Metabolites of water-sprayed Nicotiana tabacum leaf after 72 h solid-state fermentation (negative ion mode)

Cut tobacco leaves were sprayed with sterile water and held for 72 h at 35 °C and 70% relative humidity with periodic stirring. This is the uninoculated control for a test of a Bacillus velezensis strain that secretes starch-, cellulose- and protein-degrading enzymes. The leaf material was extracted in cold aqueous methanol and profiled by reverse-phase liquid chromatography with mass spectrometry in negative ion mode.

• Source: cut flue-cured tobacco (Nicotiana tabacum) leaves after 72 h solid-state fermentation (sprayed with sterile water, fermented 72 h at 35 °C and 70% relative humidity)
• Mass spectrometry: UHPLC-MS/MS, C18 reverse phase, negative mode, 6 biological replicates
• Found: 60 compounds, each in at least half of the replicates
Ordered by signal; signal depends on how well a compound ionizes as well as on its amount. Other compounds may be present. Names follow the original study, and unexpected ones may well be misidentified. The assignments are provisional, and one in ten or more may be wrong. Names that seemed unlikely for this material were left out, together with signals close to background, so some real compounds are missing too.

Malic acid; Rutin; 2-Isopropylmalic acid; Fructose; LPA 18:2; Caffeic acid O-glucoside; Threonic acid; LPA 18:3; Salicylic acid; LPA 18:1; 13-HOTrE; Succinic acid; Gluconic acid; Scopolin; LPC 16:0; Azelaic acid; LPC 18:2; Pantothenic acid; 4-Hydroxycinnamic acid.
Uridine; Citric acid; LPE 18:2; Guanosine; LPG 16:1; Isoleucine; Phenyllactic acid; Inosine; 4,5-Dicaffeoylquinic acid; LPI 16:0; Sucrose; N-Acetylglutamic acid; LPG 18:2; Glucuronic acid; Asparagine; LPG 16:0; Citramalic acid; cis-Aconitic acid; LPC 18:1.
LPG 18:3; 9-HOTrE; LPE 18:3; LPC 18:0; LPC 18:3; Xanthine; LPG 18:1; Malonic acid; AMP; GMP; 2-Oxoglutaric acid; 12,13-DiHOME; Jasmonic acid; UMP; Ascorbic acid; MGDG 18:3_18:3; Threonine; LPE 16:0; 4-p-Coumaroylquinic acid.
Gly-Leu; MGDG 18:2_18:3; Orotic acid.

Organic acids dominate the top of the list, led by malic acid, with 2-isopropylmalic, succinic and citric acids also prominent. The flavonol glycoside rutin and caffeic acid conjugates such as caffeic acid O-glucoside and 4,5-dicaffeoylquinic acid are typical tobacco leaf phenolics. Lysophospholipids (LPA, LPC, LPE, LPG) and oxidized C18 fatty acids such as 13-HOTrE likely reflect membrane lipid breakdown in the cured leaf.